## Ethyl octanoate

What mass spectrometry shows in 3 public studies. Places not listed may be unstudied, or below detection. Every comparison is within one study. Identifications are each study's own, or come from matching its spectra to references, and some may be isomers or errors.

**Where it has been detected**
• cheese (Ovis aries with Penicillium roqueforti)  1 study
• wine (Vitis vinifera with Saccharomyces cerevisiae with Torulaspora delbrueckii with Lachancea thermotolerans with Pichia kluyveri with Metschnikowia pulcherrima with Starmerella bacillaris with Kazachstania aerobia)  1 study
• wine (Vitis vinifera with Saccharomyces cerevisiae)  1 study

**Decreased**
• wine microvinified from Vitis vinifera cv. Merlot grapes | deficit irrigation vs full irrigation of Merlot vines | 1.9-fold (n=7)